Octadecyl coumarate

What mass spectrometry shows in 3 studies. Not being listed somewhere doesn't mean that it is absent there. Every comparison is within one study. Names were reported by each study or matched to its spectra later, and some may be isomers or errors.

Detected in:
• root (Arabidopsis thaliana); 2 studies
• seed (Arabidopsis thaliana); 1 study
• shoot (Arabidopsis thaliana); 1 study